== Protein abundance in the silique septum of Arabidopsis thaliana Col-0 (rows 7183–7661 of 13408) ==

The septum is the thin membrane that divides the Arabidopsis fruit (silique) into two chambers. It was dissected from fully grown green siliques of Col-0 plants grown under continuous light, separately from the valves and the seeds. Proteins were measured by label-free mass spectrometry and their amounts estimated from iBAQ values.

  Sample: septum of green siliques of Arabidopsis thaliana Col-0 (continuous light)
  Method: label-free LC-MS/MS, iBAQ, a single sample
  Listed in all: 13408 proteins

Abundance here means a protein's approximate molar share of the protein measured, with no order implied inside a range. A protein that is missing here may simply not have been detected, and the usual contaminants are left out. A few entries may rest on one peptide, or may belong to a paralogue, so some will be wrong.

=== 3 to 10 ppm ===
4CLL2 (4-coumarate--CoA ligase-like 2); A39 (Aspartic proteinase 39); AAE18 (Probable acyl-activating enzyme 18, peroxisomal); ABCA7 (ABC transporter A family member 7); ABCB2 (ABC transporter B family member 2); ACR5 (ACT domain-containing protein ACR5); ADF6 (Actin-depolymerizing factor 6); ADT3 (Arogenate dehydratase 3, chloroplastic); AGL13 (Agamous-like MADS-box protein AGL13); AGL8 (Agamous-like MADS-box protein AGL8); AHL12 (AT-hook motif nuclear-localized protein 12); AKHSDH2 (Bifunctional aspartokinase/homoserine dehydrogenase 2, chloroplastic); ALG11 (GDP-Man:Man(3)GlcNAc(2)-PP-Dol alpha-1,2-mannosyltransferase); ALG12 (Dol-P-Man:Man(7)GlcNAc(2)-PP-Dol alpha-1,6-mannosyltransferase); ALMT9 (Aluminum-activated malate transporter 9); AMC3 (Metacaspase-3); APG3 (Peptide chain release factor APG3, chloroplastic); APSR1 (Protein ALTERED PHOSPHATE STARVATION RESPONSE 1); ARAC4 (Rac-like GTP-binding protein ARAC4); ARAC6 (Rac-like GTP-binding protein ARAC6); ARF2 (Auxin response factor 2); ARI8 (Probable E3 ubiquitin-protein ligase ARI8); ARO4; ARP6 (Actin-related protein 6).
ARPC2A (Actin-related protein 2/3 complex subunit 2A); ARR1 (Two-component response regulator ARR1); ARS1 (Protein ABA AND ROS SENSITIVE 1); ASE1 (Amidophosphoribosyltransferase 1, chloroplastic); ASK4 (SKP1-like protein 4); ASK8 (Shaggy-related protein kinase theta); At1g01770 (Propionyl-CoA carboxylase); At1g02960 (Kinetochore protein); At1g05960 (ARM repeat superfamily protein); At1g06790 (DNA-directed RNA polymerase subunit); AT1G07030; At1g07310 (Calcium-dependent lipid-binding (CaLB domain) family protein); At1g08040 (Trimethylguanosine synthase (DUF707)); At1g08210 (Eukaryotic aspartyl protease family protein); At1g08220 (AT1G08220-like protein); At1g10850 (Receptor-kinase isolog); At1g11210 (DUF4408 domain-containing protein); At1g11320 (GDSL esterase/lipase); At1g12930 (Exportin-1/Importin-beta-like domain-containing protein); At1g13820 (Alpha/beta-Hydrolases superfamily protein); At1g14170 (F7A19.25 protein); At1g14620 (Large ribosomal subunit protein mL46); At1g14820 (AT1G14820 protein); At1g15470 (Serine-threonine kinase receptor-associated protein).
At1g17130 (Splicing factor YJU2); At1g17710 (Inorganic pyrophosphatase 2); At1g18610 (Galactose oxidase/kelch repeat superfamily protein); AT1G18680; At1g19170 ((thale cress) hypothetical protein); At1g20030 (Pathogenesis-related thaumatin superfamily protein); At1g21370 ((thale cress) hypothetical protein); At1g28670 (GDSL esterase/lipase At1g28670); AT1G29820; At1g30440 (BTB/POZ domain-containing protein At1g30440); At1g30700 (Berberine bridge enzyme-like 8); At1g30820 (CTP synthase); At1g31410 (Uncharacterized protein At1g31410); AT1G31490; At1g31820 (Probable polyamine transporter At1g31820); At1g32928 (Avr9/Cf-9 rapidly elicited protein); At1g33230 (TMPIT-like protein); At1g34750 (Probable protein phosphatase 2C 10); At1g36320 (Uncharacterized protein); At1g44130 (Aspartic proteinase Asp1); At1g47271 (Cystathionine beta-synthase (CBS) family protein); At1g47640 (BOS complex subunit TMEM147); At1g48970 (Translation initiation factor eIF2B subunit delta); At1g49245 (At1g49245).
At1g50575 ((thale cress) hypothetical protein); At1g51540 (At1g51540); At1g51550 (F-box/kelch-repeat protein At1g51550); At1g53050 (F8L10.9 protein); At1g54730 (Sugar transporter ERD6-like 5); At1g58025 (DNA-binding bromodomain-containing protein); At1g60870 (At1g60870); At1g61740 (Sulfite exporter TauE/SafE family protein 2); At1g64355 (1-acyl-sn-glycerol-3-phosphate acyltransferase); At1g64500 (F1N19.7); At1g64840 (F-box/kelch-repeat protein At1g64840); At1g65280 (DNAJ heat shock N-terminal domain-containing protein); AT1G67510; At1g67865 (At1g67862/At1g67862); At1g69210 ((thale cress) hypothetical protein); AT1G70000; At1g70280 (NHL domain-containing protein); At1g71080 ((thale cress) hypothetical protein); At1g71790 (F-actin-capping protein subunit beta); At1g73460 (Uncharacterized protein At1g73460); At1g75260 (Oxidoreductases, acting on NADH or NADPH); At1g77260 (Probable methyltransferase PMT10); At1g78690 (N-acylphosphatidylethanolamine synthase); At1g80630 ((thale cress) hypothetical protein).
At2g02160 (Zinc finger CCCH domain-containing protein 17); At2g02730 ((thale cress) hypothetical protein); At2g03140 (Alpha/beta-Hydrolases superfamily protein); At2g03370 (O-linked-mannose beta-1,4-N-acetylglucosaminyltransferase-like protein); At2g05790 (glucan endo-1,3-beta-D-glucosidase); At2g06010 (AT2G06010 protein); At2g15310 (Probable ADP-ribosylation factor At2g15310); At2g15900 (Sorting nexin-13); At2g16250 (Probable LRR receptor-like serine/threonine-protein kinase At2g16250); At2g16900 (Expressed protein); At2g19130 (G-type lectin S-receptor-like serine/threonine-protein kinase At2g19130); At2g19880 (ceramide glucosyltransferase); At2g21860 (At2g21860/F7D8.18); At2g23060 (Probable N-acetyltransferase HLS1-like); At2g23540 (GDSL esterase/lipase At2g23540); At2g26600 (glucan endo-1,3-beta-D-glucosidase); At2g27285 (Nuclear speckle splicing regulatory protein 1 N-terminal domain-containing protein); At2g29580 (Zinc finger CCCH domain-containing protein 25); At2g30600/At2g30610 (BTB/POZ domain-containing protein At2g30600); At2g31740 (S-adenosyl-L-methionine-dependent methyltransferases superfamily protein); At2g31800 (Protein kinase domain-containing protein); At2g36430 ((thale cress) hypothetical protein); At2g36480 (Uncharacterized protein At2g36480); At2g41810 ((thale cress) hypothetical protein).
At2g41950 (At2g41950/T6D20.26); At2g43240 (CMP-sialic acid transporter 2); At2g44540 (Endoglucanase 12); At3g01380 (GPI ethanolamine phosphate transferase 1); At3g04150 (Putative germin-like protein subfamily 1 member 2); At3g04650 (AT3g04650/F7O18_13); At3g07670 (Rubisco methyltransferase family protein); At3g07820 (Polygalacturonase); At3g10030 (UMP kinase); At3g10210 ((thale cress) hypothetical protein); At3g12650 (Transmembrane protein); At3g13150 (Pentatricopeptide repeat-containing protein At3g13150); At3g13510 ((thale cress) hypothetical protein); At3g14220 (GDSL esterase/lipase At3g14220); At3g17152 (Pectinesterase inhibitor domain-containing protein); At3g19740 (P-loop containing nucleoside triphosphate hydrolases superfamily protein); At3g20650 (mRNA cap guanine-N(7) methyltransferase 1); At3g23540 (Serine aminopeptidase S33 domain-containing protein); At3g24040 (Glycosyltransferase); At3g24570 (Peroxisomal membrane 22 kDa (Mpv17/PMP22) family protein); At3g26100 (RCC1-like domain-containing protein); At3g27340 (Myb domain protein); At3g28750 (Uncharacterized protein); At3g29170 ((thale cress) hypothetical protein).
At3g30380 (Alpha/beta-Hydrolases superfamily protein); At3g44820 (BTB/POZ domain-containing protein At3g44820); At3g45830 (DEUBAD domain-containing protein); AT3G46930; At3g47630 (Phosphatidate cytidylyltransferase, mitochondrial); At3g49140 (Uncharacterized protein At3g49140); AT3G49800; At3g52070 (Uncharacterized protein); At3g54390 (Sequence-specific DNA binding transcription factor); AT3G58110; At3g62400 (Cytochrome c oxidase subunit 5C-2); AT3G62650; At4g01210 (Uncharacterized protein AT4g01210); At4g01330 (non-specific serine/threonine protein kinase); AT4G02720; At4g03945 (Plant invertase/pectin methylesterase inhibitor superfamily protein); At4g04190 (Transmembrane protein); At4g10955 (GDSL esterase/lipase At4g10955); At4g13110 (Uncharacterized protein At4g13110); At4g14096 (F-box/LRR-repeat protein At4g14096); At4g14385 (Chromatin modification-related protein MEAF6); At4g16765 (2-oxoglutarate (2OG) and Fe(II)-dependent oxygenase superfamily protein); AT4G169907; AT4G17010.
AT4G17420; At4g19060 (Probable disease resistance protein At4g19060); At4g22290 ((thale cress) hypothetical protein); At4g22490 (RCc3-like protein); At4g24270 (RRM domain-containing protein); At4g24805 ((thale cress) hypothetical protein); AT4G25150; At4g25620 (At4g25620); At4g25770 ((thale cress) hypothetical protein); At4g31540 (Exocyst subunit Exo70 family protein); At4g33080 (non-specific serine/threonine protein kinase); At4g34220 (Receptor protein kinase-like protein At4g34220); At4g34730 (Probable ribosome-binding factor A, chloroplastic); At4g35110 ((thale cress) hypothetical protein); At4g36840 (Uncharacterized protein At4g36840); AT4G38500; At5g01350 ((thale cress) hypothetical protein); At5g02130 (Tetratricopeptide repeat (TPR)-like superfamily protein); At5g02590 (Tetratricopeptide repeat (TPR)-like superfamily protein); At5g05100 ((thale cress) hypothetical protein); At5g05570 (V-SNARE coiled-coil homology domain-containing protein); At5g05960 (AT5G05960 protein); At5g06770 (Zinc finger CCCH domain-containing protein 52); At5g07860 (HXXXD-type acyl-transferase family protein).
At5g08270 (C5orf35); At5g08710 (Uncharacterized protein At5g08710); At5g10060 (Uncharacterized protein At5g10060); AT5G10200; At5g13970 (U5 small nuclear ribonucleoprotein TSSC4); At5g14285 (TLC domain-containing protein At5g14285); At5g14430 (Probable methyltransferase PMT9); At5g14500 (glucose-6-phosphate 1-epimerase); At5g14550 ((thale cress) hypothetical protein); At5g15690 (Zinc ion binding protein); AT5G15802; At5g15810 (tRNA (guanine(26)-N(2))-dimethyltransferase 1); At5g16250 (Transmembrane protein); At5g16810 (Protein kinase domain-containing protein); AT5G17270; At5g18230 (Uncharacterized protein At5g18230); At5g18460 (Neprosin PEP catalytic domain-containing protein); At5g18500 (Probable receptor-like protein kinase At5g18500); At5g18630 (Alpha/beta-Hydrolases superfamily protein); AT5G18790; At5g19500 (At5g19500); At5g20560 (glucan endo-1,3-beta-D-glucosidase); At5g20940 (beta-glucosidase); At5g25040 (Probable folate-biopterin transporter 5).
At5g26880 (AGL26); At5g35560 (UDENN domain-containing protein); AT5G35690; At5g39180 (Germin-like protein subfamily 1 member 19); At5g39900 (Translation factor GUF1 homolog, mitochondrial); AT5G41020; At5g41800 (Probable GABA transporter 2); At5g48800 (BTB/POZ domain-containing protein At5g48800); At5g50030 ((thale cress) hypothetical protein); At5g53800 (Uncharacterized protein); At5g55720 (Putative pectate lyase 21); At5g57830 ((thale cress) hypothetical protein); At5g58730 (Inositol 3-kinase); At5g59460 (Scarecrow-like transcription factor 11 (SCL11)); At5g64180 (Tropomyosin); At5g65490 (Protein ecdysoneless homolog); At5g65540 (Transcription initiation factor TFIID subunit); At5g65910 (BSD domain-containing protein); ATG18F (Autophagy-related protein 18f); ATG4A (Cysteine protease ATG4a); ATHB-9 (Homeobox-leucine zipper protein ATHB-9); ATJ8 (Chaperone protein dnaJ 8, chloroplastic); B'ETA (Serine/threonine protein phosphatase 2A 59 kDa regulatory subunit B' eta isoform); BAC1 (Mitochondrial arginine transporter BAC1).
BAGP1 (BAG-associated GRAM protein 1); BASS5 (Probable sodium/metabolite cotransporter BASS5, chloroplastic); BBX18 (B-box zinc finger protein 18); BCHB (BEACH domain-containing protein B); BGAL17 (Beta-galactosidase 17); BHLH3 (Transcription factor bHLH3); BLH3 (BEL1-like homeodomain protein 3); BLI (Protein BLISTER); BRIZ1 (BRAP2 RING ZnF UBP domain-containing protein 1); BRM (ATP-dependent helicase BRM); BRN1 (RNA-binding protein BRN1); BSL3 (Serine/threonine-protein phosphatase BSL3); BZIP68 (bZIP transcription factor 68); CBSDUF7 (DUF21 domain-containing protein At1g47330); CBSDUFCH1 (Putative DUF21 domain-containing protein At3g13070, chloroplastic); CER16 (Protein ECERIFERUM 16); CESA1 (Cellulose synthase A catalytic subunit 1 [UDP-forming]); CIPK25 (CBL-interacting serine/threonine-protein kinase 25); CIPK3 (CBL-interacting serine/threonine-protein kinase 3); CLC-B (Chloride channel protein CLC-b); CM3 (Chorismate mutase 3, chloroplastic); COBL2 (COBRA-like protein 2); CPK9 (Calcium-dependent protein kinase 9); CPL4 (RNA polymerase II C-terminal domain phosphatase-like 4).
CRK10 (Cysteine-rich receptor-like protein kinase 10); CRK43 (Cysteine-rich receptor-like protein kinase 43); CRR6 (Protein CHLORORESPIRATORY REDUCTION 6, chloroplastic); CRRSP61 (Putative cysteine-rich repeat secretory protein 61); CRYD (Cryptochrome DASH, chloroplastic/mitochondrial); CSTF64 (Cleavage stimulating factor 64); CTPA3 (Carboxyl-terminal-processing peptidase 3, chloroplastic); CYCT1-5 (Cyclin-T1-5); CYP714A2 (Cytochrome P450 714A2); CYP71A22 (Cytochrome P450 71A22); CYP71B20 (Cytochrome P450 71B20); CYP76C1 (Cytochrome P450 76C1); CYP81K1; CYP90A1 (3beta,22alpha-dihydroxysteroid 3-dehydrogenase); CYP97A3 (Protein LUTEIN DEFICIENT 5, chloroplastic); DGAT3 (Diacylglycerol O-acyltransferase 3); DGK1 (Diacylglycerol kinase 1); DIN4 (2-oxoisovalerate dehydrogenase subunit beta 2, mitochondrial); DIR10 (Dirigent protein 10); DOF1.8 (Dof zinc finger protein DOF1.8); DOF3.1 (Dof zinc finger protein DOF3.1); DTX33 (Protein DETOXIFICATION 33); ECT11; EDR1 (Serine/threonine-protein kinase EDR1).
EDS1 (Protein EDS1); EFR (LRR receptor-like serine/threonine-protein kinase EFR); ELF5A-1 (Eukaryotic translation initiation factor 5A-1); ELP5 (Elongator complex protein 5); EMB2756; ENODL3 (Early nodulin-like protein 3); ENY (Zinc finger protein ENHYDROUS); ERS1 (Ethylene response sensor 1); ESK1 (Xylan O-acetyltransferase 1); FDM1 (Factor of DNA methylation 1); FEN1 (Flap endonuclease 1); FH10 (Formin-like protein 10); FLA17 (Fasciclin-like arabinogalactan protein 17); FTCD-L (Formiminotransferase cyclodeaminase-like protein); GASA12 (Gibberellin-regulated protein 12); GAUT4 (Probable galacturonosyltransferase 4); GCL1 (LanC-like protein GCL1); GLO5 (Glycolate oxidase 3); GNAT5 (GCN5-related N-acetyltransferase 5, chloroplastic); GNT2 (Alpha-1,6-mannosyl-glycoprotein 2-beta-N-acetylglucosaminyltransferase); GOLS2 (Galactinol synthase 2); GONST1 (GDP-mannose transporter GONST1); GONST3 (GDP-mannose transporter GONST3); GSTL1 (Glutathione S-transferase L1).
GT15 (Probable xyloglucan galactosyltransferase GT15); GULLO5 (L-gulonolactone oxidase 5); GUX1 (UDP-glucuronate:xylan alpha-glucuronosyltransferase 1); HAB2 (Protein phosphatase 2C 7); HDA9 (Histone deacetylase 9); HDT1 (Histone deacetylase HDT1); HIPL2 (HIPL2 protein); HISN5B (Imidazoleglycerol-phosphate dehydratase 2, chloroplastic); HMGB10 (High mobility group B protein 10); HSFA5 (Heat stress transcription factor A-5); HSPRO2 (Nematode resistance protein-like HSPRO2); IAA14 (Auxin-responsive protein IAA14); ILP1 (Transcriptional repressor ILP1); IMK2 (Probably inactive leucine-rich repeat receptor-like protein kinase IMK2); INDH (Iron-sulfur protein required for NADH dehydrogenase, mitochondrial); ING2 (PHD finger protein ING2); IP5P1 (Type I inositol polyphosphate 5-phosphatase 1); IP5P3 (Type IV inositol polyphosphate 5-phosphatase 3); JMJ24 (E3 ubiquitin-protein ligase JMJ24); KRP4 (Cyclin-dependent kinase inhibitor 4); KRP6 (Cyclin-dependent kinase inhibitor 6); KU70 (ATP-dependent DNA helicase 2 subunit KU70); KU80 (ATP-dependent DNA helicase 2 subunit KU80); L2HGDH (L-2-hydroxyglutarate dehydrogenase, mitochondrial).
LARP1B (La-related protein 1B); LAX3 (Auxin transporter-like protein 3); LBD32 (LOB domain-containing protein 32); LCR38 (Defensin-like protein 164); LDL1 (Lysine-specific histone demethylase 1 homolog 1); LECRKS1 (L-type lectin-domain containing receptor kinase S.1); LOX4 (Lipoxygenase 4, chloroplastic); LUL4 (Probable E3 ubiquitin-protein ligase LUL4); LUT2 (Lycopene epsilon cyclase, chloroplastic); MAG2 (RINT1-like protein MAG2); MAMYB (Transcription factor MAMYB); MCD1 (Protein MULTIPLE CHLOROPLAST DIVISION SITE 1); MED26C (Probable mediator of RNA polymerase II transcription subunit 26c); MED28 (Mediator of RNA polymerase II transcription subunit 28); MEKK1 (Mitogen-activated protein kinase kinase kinase 1); MIF1 (Mini zinc finger protein 1); MIP2 (MAG2-interacting protein 2); MKP1 (Protein-tyrosine-phosphatase MKP1); MNS5 (Alpha-mannosidase I MNS5); MOB1A (MOB kinase activator-like 1A); MORC1 (Protein MICRORCHIDIA 1); MRF2 (MA3 DOMAIN-CONTAINING TRANSLATION REGULATORY FACTOR 2); MSL5 (Mechanosensitive ion channel protein 5); MTB (N6-adenosine-methyltransferase non-catalytic subunit MTB).
MUCI70 (Probable hexosyltransferase MUCI70); MYOB7 (Myosin-binding protein 7); NAC002 (NAC domain-containing protein 2); NAC019 (NAC domain-containing protein 19); NAC041 (NAC domain-containing protein 41); NAC081 (Protein ATAF2); NAP1 (Protein NAP1); NDA1 (Internal alternative NAD(P)H-ubiquinone oxidoreductase A1, mitochondrial); NEK7 (Serine/threonine-protein kinase Nek7); NET1D (Protein NETWORKED 1D); NIFU3 (NifU-like protein 3, chloroplastic); NPC6 (Non-specific phospholipase C6); NPF3.1 (Protein NRT1/ PTR FAMILY 3.1); NPF4.6 (Protein NRT1/ PTR FAMILY 4.6); NPF4.7 (Protein NRT1/ PTR FAMILY 4.7); NPF8.4 (Protein NRT1/ PTR FAMILY 8.4); NRPA1 (DNA-directed RNA polymerase I subunit 1); NSN1 (Guanine nucleotide-binding protein-like NSN1); NTMC2T6.1 (C2 domain-containing protein At1g53590); OXA1 (Mitochondrial inner membrane protein OXA1); PAT17 (Probable protein S-acyltransferase 17); PAT1H2 (Protein PAT1 homolog 2); PAT23 (Probable protein S-acyltransferase 23); PBL1 (Probable serine/threonine-protein kinase PBL1).
PCMP-H17 (Pentatricopeptide repeat-containing protein At5g44230); PCR5 (Protein PLANT CADMIUM RESISTANCE 5); PEL1 (Protein PELOTA 1); PER35 (Peroxidase 35); PEX10 (Peroxisome biogenesis factor 10); PEX19-2 (Peroxisome biogenesis protein 19-2); PGPP1 (Phosphatidylglycerophosphate phosphatase 1, chloroplastic/mitochondrial); PHOX1 (Protein PHOX1); PHYE (Phytochrome E); PLM (Protein PHLOEM UNLOADING MODULATOR); PME6 (Probable pectinesterase/pectinesterase inhibitor 6); PNSB3 (Photosynthetic NDH subunit of subcomplex B 3, chloroplastic); POB1 (BTB/POZ domain-containing protein POB1); POT12 (Putative potassium transporter 12); PP2C63 (Probable protein phosphatase 2C 63); PPC6-1 (Probable protein phosphatase 2C 33); PRA1F2 (PRA1 family protein F2); PRDA1 (Protein PEP-RELATED DEVELOPMENT ARRESTED 1, chloroplastic); PRP38 (Pre-mRNA-splicing factor 38); PTAC12 (Protein PLASTID TRANSCRIPTIONALLY ACTIVE 12, chloroplastic); PTAC2 (Pentatricopeptide repeat-containing protein At1g74850, chloroplastic); PTB (Polypyrimidine tract-binding protein homolog 1); PUB44 (U-box domain-containing protein 44); PUB62 (U-box domain-containing protein 62).
PUMP4 (Mitochondrial uncoupling protein 4); PYL8 (Abscisic acid receptor PYL8); RABA2B (Ras-related protein RABA2b); RABA4B (Ras-related protein RABA4b); RBOHD (Respiratory burst oxidase homolog protein D); RIBA3 (Monofunctional riboflavin biosynthesis protein RIBA 3, chloroplastic); RNR2A (Ribonucleoside-diphosphate reductase small chain A); RPA2A (Replication protein A 32 kDa subunit A); RPP13L4 (Disease resistance RPP13-like protein 4); RPP8L4 (Probable disease resistance RPP8-like protein 4); RPS17C (Small ribosomal subunit protein eS17x); RPS2D (Small ribosomal subunit protein uS5w); RRP6L2 (Protein RRP6-like 2); RUG3 (RCC1 domain-containing protein RUG3, mitochondrial); RUS1 (Protein root UVB sensitive 1, chloroplastic); S8H (Scopoletin 8-hydroxylase); SAMC2 (Probable S-adenosylmethionine carrier 2, chloroplastic); SBH1 (Sphinganine C4-monooxygenase 1); SBT3.3 (Subtilisin-like protease SBT3.3); SCO2 (Protein disulfide-isomerase SCO2); SCPL13 (Serine carboxypeptidase-like 13); SEC15A (Exocyst complex component SEC15A); SEC61G3 (Protein transport protein Sec61 subunit gamma-3); SFP1 (Sugar transporter ERD6-like 17).
SHH2 (Protein SAWADEE HOMEODOMAIN HOMOLOG 2); SIP2-1 (Probable aquaporin SIP2-1); SLP1 (Shewanella-like protein phosphatase 1); SMO2-2 (Methylsterol monooxygenase 2-2); SMT3 (24-methylenesterol C-methyltransferase 3); SNRNP31 (U11/U12 small nuclear ribonucleoprotein 31 kDa protein); SP1L5 (Protein SPIRAL1-like 5); SPD1 (Protein SEEDLING PLASTID DEVELOPMENT 1); SRM1 (Transcription factor SRM1); STP7 (Sugar transport protein 7); SULTR3;1 (Sulfate transporter 3.1); SYT2 (Synaptotagmin-2); TATC (Sec-independent protein translocase protein TATC, chloroplastic); TBL24 (Protein trichome birefringence-like 24); TET7 (Tetraspanin-7); TFCC (Tubulin-folding cofactor C); TGA5 (Transcription factor TGA5); THO5A (THO complex subunit 5A); THY-2 (Bifunctional dihydrofolate reductase-thymidylate synthase 2); TIC (Protein TIME FOR COFFEE); TIM14-1 (Mitochondrial import inner membrane translocase subunit TIM14-1); TIM21 (Probable mitochondrial import inner membrane translocase subunit TIM21); TOC90 (Translocase of chloroplast 90, chloroplastic); TOM6 (Mitochondrial import receptor subunit TOM6 homolog).
TOM7-1 (Mitochondrial import receptor subunit TOM7-1); TON1A (Protein TONNEAU 1a); TPS11 (Probable alpha,alpha-trehalose-phosphate synthase [UDP-forming] 11); TTL1 (TPR repeat-containing thioredoxin TTL1); UBC34 (Ubiquitin-conjugating enzyme E2 34); UBP25 (Ubiquitin carboxyl-terminal hydrolase 25); UBP8 (Ubiquitin carboxyl-terminal hydrolase 8); UEV1A (Ubiquitin-conjugating enzyme E2 variant 1A); UGE3 (Bifunctional UDP-glucose 4-epimerase and UDP-xylose 4-epimerase 3); UGT79B9 (UDP-glycosyltransferase 79B9); VAMP722 (Vesicle-associated membrane protein 722); VHA-c''2 (V-type proton ATPase subunit c''2); VIP4 (Protein LEO1 homolog); VIR (Protein virilizer homolog); VPS3 (Vacuolar sorting protein 3); VPS34 (Phosphatidylinositol 3-kinase VPS34); VPS36 (Vacuolar protein sorting-associated protein 36); WCRKC1 (Thioredoxin-like 3-1, chloroplastic); XPD (General transcription and DNA repair factor IIH helicase subunit XPD); XRCC4 (DNA repair protein XRCC4); XTH20 (Xyloglucan endotransglucosylase/hydrolase protein 20); YLS7 (Protein YLS7); YY1 (Zinc finger transcription factor YY1).